Metabolites detected in human HSC-3 oral squamous carcinoma cells in high-glucose medium

HSC-3 is a human oral squamous cell carcinoma line. The cells were grown in high-glucose DMEM for 14 hours, harvested by trypsinization and snap-frozen. Polar metabolites and fatty acids were then profiled by untargeted GC-MS after methoximation and silylation. These cells served as the control for a study of how glucose withdrawal and the system Xc- inhibitor erastin alter tumour cell metabolism.

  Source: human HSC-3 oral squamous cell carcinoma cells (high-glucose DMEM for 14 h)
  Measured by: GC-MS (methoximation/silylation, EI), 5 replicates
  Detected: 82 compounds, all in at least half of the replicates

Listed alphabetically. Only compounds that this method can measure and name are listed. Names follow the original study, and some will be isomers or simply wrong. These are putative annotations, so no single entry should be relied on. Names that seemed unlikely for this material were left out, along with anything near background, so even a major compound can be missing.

  2-Hydroxyglutaric acid
  2-Oxobutanoic acid
  3-Hydroxy-3-methylglutaric acid
  3-Hydroxybutyric acid
  3-Methyl-2-oxobutanoic acid
  3-Phosphoglyceric acid
  4-Hydroxyproline
  5'-Methylthioadenosine
  6-Phosphogluconic acid
  Adenine
  Adenosine
  Alanine
  AMP
  Arachidic acid
  Arachidonic acid
  Asparagine
  Aspartic acid
  beta-Alanine
  Cholesterol
  Citric acid
  Citrulline
  Creatinine
  Cys-Gly
  Cystathionine
  Cysteine
  Docosahexaenoic acid
  Ethanolamine
  Fructose 6-phosphate
  Fumaric acid
  GABA
  Glucose
  Glucose 1-phosphate
  Glucose 6-phosphate
  Glutamic acid
  Glutamine
  Glyceric acid
  Glycerol
  Glycerol 3-phosphate
  Glycine
  Guanidoacetic acid
  Guanine
  Guanosine
  Histidine
  Hypoxanthine
  IMP
  Inosine
  Isoleucine
  Lactic acid
  Leucine
  Linoleic acid
  Lysine
  Malic acid
  Mannose
  Methionine
  myo-Inositol
  N-Acetylaspartic acid
  Nicotinamide
  Oleic acid
  Ornithine
  Palmitic acid
  Pantothenic acid
  Phenylalanine
  Phosphoethanolamine
  Proline
  Pseudouridine
  Putrescine
  Pyroglutamic acid
  Pyruvic acid
  Ribose 5-phosphate
  Serine
  Spermidine
  Stearic acid
  Succinic acid
  Taurine
  Threonine
  Tryptophan
  Tyrosine
  UMP
  Uracil
  Urea
  Uridine
  Valine

The inventory covers glycolytic and pentose phosphate intermediates, several TCA cycle acids, amino acids, purine and pyrimidine nucleotides and bases, polyamines and common long-chain fatty acids. Amino acids, glucose and vitamins such as pantothenic acid are also ingredients of the medium, so some carryover from it cannot be excluded.